# CE 14:0

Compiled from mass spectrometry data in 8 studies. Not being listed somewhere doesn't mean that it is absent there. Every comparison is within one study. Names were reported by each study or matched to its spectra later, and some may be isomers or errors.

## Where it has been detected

blood plasma (Homo sapiens)	2 studies
Huh7 cells (Homo sapiens)	1 study
N/TERT-1 cells (Homo sapiens)	1 study
blood serum (Homo sapiens)	1 study
OVCAR-8 cells (Homo sapiens)	1 study
milk (Mus musculus)	1 study
blubber (Tursiops truncatus)	1 study

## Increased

EDTA blood plasma of adults | 6-month convalescence vs acute COVID-19 | 2.4-fold (n=117)
human OVCAR-8 ovarian carcinoma cells | MBOAT7 sgRNA vs non-targeting sgRNA, both with MMD overexpression | 2.6-fold (n=3)

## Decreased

EDTA blood plasma of adults | acute COVID-19 (at hospital admission) vs healthy controls | 2-fold (n=28)
serum of hospitalized COVID-19 patients | moderate vs mild COVID-19 | 1.7-fold (n=16)